== Metabolites detected in Saccharomyces cerevisiae cells of a parental strain and a UV-mutagenized multi-stress-tolerant strain (HILIC, negative ion mode) ==

Baker's yeast strain A154 was selected after combined UVC and UVA mutagenesis and screening, and it tolerates several kinds of stress. The study explores extracts of this strain as a source of antioxidant and UV-protective activity for skin cells. Whole cells of the mutant and of its parental laboratory strain were extracted in cold methanol, acetonitrile and water. Polar metabolites were then separated by hydrophilic-interaction chromatography and detected by high-resolution mass spectrometry in negative ion mode.

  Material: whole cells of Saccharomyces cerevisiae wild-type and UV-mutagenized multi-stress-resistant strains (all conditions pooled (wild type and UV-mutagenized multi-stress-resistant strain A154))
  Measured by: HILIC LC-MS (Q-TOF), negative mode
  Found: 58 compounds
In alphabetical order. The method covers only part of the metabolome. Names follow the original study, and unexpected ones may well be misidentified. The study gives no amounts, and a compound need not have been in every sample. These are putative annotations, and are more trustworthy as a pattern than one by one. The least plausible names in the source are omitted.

  2-Isopropylmalic acid
  2-Oxoglutaric acid
  Adenine
  Adenylosuccinic acid
  ADP
  ADP-ribose
  Alanine
  AMP
  Asn-Ser
  Asn-Thr
  Asp-Leu
  Asp-Thr
  Asparagine
  Aspartic acid
  ATP
  Caprylic acid
  CDP-ethanolamine
  CMP
  Cytidine
  Erythrose 4-phosphate
  Glu-His
  Glu-Lys
  Glucose
  Glutamic acid
  Glutamine
  Glutathione
  Glutathione disulfide
  Gly-Asp
  Glycerol 3-phosphate
  Glycerophosphoethanolamine
  Glycerophosphoric acid
  GMP
  Homocitric acid
  Imidazoleglycerol phosphate
  Inosine
  Leucine
  Malic acid
  myo-Inositol
  N-Acetylglucosamine 6-phosphate
  NAD+
  Orotic acid
  Pantetheine
  Pantothenic acid
  Phenylalanine
  Phosphoserine
  Proline
  Pyroglutamic acid
  Ribose
  Ribose 5-phosphate
  Sedoheptulose 7-phosphate
  Serine
  Trehalose 6-phosphate
  Tyrosine
  UMP
  Uracil
  Uridine
  Valine
  Xanthine

Several detected compounds are intermediates of amino acid routes typical of fungi: 2-isopropylmalic acid belongs to leucine synthesis, imidazoleglycerol phosphate to histidine synthesis, and homocitric acid to the α-aminoadipate route to lysine. Pentose phosphate intermediates (ribose 5-phosphate, sedoheptulose 7-phosphate, erythrose 4-phosphate) appear alongside nucleotides, NAD+, and both reduced and oxidized glutathione. Names come from untargeted spectral matching and are listed for both strains together.